== Lipid profile of pericardial adipose tissue from wild-type Wuzhishan pigs ==

Pericardial fat sits outside the fibrous pericardium, separate from the epicardial fat that lies directly on the heart muscle. It was taken from adult female wild-type Wuzhishan minipigs, fasted for 24 hours, as controls for APOE/LDLR double-knockout pigs. Lipids were measured by C30 reversed-phase LC-MS in positive ion mode.

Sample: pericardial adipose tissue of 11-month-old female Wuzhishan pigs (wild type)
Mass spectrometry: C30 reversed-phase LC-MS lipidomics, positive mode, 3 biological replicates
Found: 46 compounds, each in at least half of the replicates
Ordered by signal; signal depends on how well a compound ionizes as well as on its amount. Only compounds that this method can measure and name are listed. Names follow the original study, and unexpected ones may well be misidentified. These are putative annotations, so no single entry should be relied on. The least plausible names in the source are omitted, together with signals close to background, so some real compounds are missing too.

TG 16:1_18:1_18:1
TG 18:2_18:2_18:2
TG 16:0_18:1_18:1
TG 18:1_18:2_18:2
TG 18:0_18:2_18:2
TG 16:1_16:1_18:1
TG 18:2_18:2_18:3
TG 16:1_16:1_18:0
TG 16:0_16:1_16:1
PC 18:0_18:2
TG 18:2_18:2_20:1
TG 17:0_18:1_18:1
TG 16:0_16:0_18:1
TG 17:1_18:1_18:1
TG 17:1_18:1_18:2
DG 18:1_18:2
DG 16:0_18:0
DG 18:2_18:2
DG 16:0_16:0
PE P-18:0_20:4
DG 18:0_18:0
SM 18:1;O2/18:0
SM 18:1;O2/20:0
GlcCer 18:1;O2/22:0
PI 18:0_20:4
Cer 18:1;O2/16:0
TG 16:0_16:0_17:0
Sphinganine
Cer 18:1;O2/22:0
Cer 18:1;O2/18:0
Cer 18:1;O2/23:0
LPG 16:0
PE P-18:0/22:4
PS 18:0_20:4
Palmitoylethanolamide
LPC 18:1
LPE 20:4
CE 18:1
CAR 14:0
LPG 18:0
LPC 18:3
CAR 2:0
CAR 16:1
LPC 16:1
CAR 14:1
2-Methylbutyrylcarnitine

Triacylglycerols with C16 and C18 chains account for the top of the list, and TG 18:2_18:2_18:2 ranks as high as TG 16:1_18:1_18:1. Diacylglycerols, PC 18:0_18:2 and small amounts of ceramides and sphingomyelins follow.